# Leaf versus fine-root metabolites of meadow vetchling (Lathyrus pratensis) in a grassland biodiversity experiment

Meadow vetchling is a perennial legume that fixes nitrogen through root nodules. Plants were sampled at peak biomass from plots of a grassland biodiversity experiment near Jena, Germany, whose plots hold one to sixty sown species. Leaves and washed fine roots of the same individuals were extracted in aqueous methanol and analysed by reversed-phase LC-MS in positive mode, pooling all diversity levels. Compound names are tentative predictions from MS/MS spectra.

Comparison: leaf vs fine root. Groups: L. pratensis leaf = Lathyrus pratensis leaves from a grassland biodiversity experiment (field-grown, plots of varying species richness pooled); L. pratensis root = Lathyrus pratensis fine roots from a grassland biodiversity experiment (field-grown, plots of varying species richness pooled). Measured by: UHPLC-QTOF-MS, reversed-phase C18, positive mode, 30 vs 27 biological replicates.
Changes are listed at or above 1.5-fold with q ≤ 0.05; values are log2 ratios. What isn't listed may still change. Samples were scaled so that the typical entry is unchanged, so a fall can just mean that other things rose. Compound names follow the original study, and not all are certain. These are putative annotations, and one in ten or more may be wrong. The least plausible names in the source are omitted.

Of 66 compounds tested, 6 were higher and 3 lower in “L. pratensis leaf” than in “L. pratensis root”.

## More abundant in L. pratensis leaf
name	log2_fold_change	consistent_replicates
3-O-Feruloylquinic acid	+4.3	30/30
Phenylacetic acid	+3.1	30/30
Catechin	+2.8	30/30
Gallic acid	+2.2	29/29
Tyrosine	+1.6	30/30
Roseoside	+1.6	28/30

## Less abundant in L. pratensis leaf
metabolite	log2_fold_change	consistent_replicates
Sinapic acid	-4.3	23/23
LPE 18:2	-1.5	30/30
LPE 16:0	-1.0	30/30

In leaves, 3-O-feruloylquinic acid, phenylacetic acid and catechin are higher. Fine roots contain about twentyfold more sinapic acid, along with more LPE 18:2 and LPE 16:0.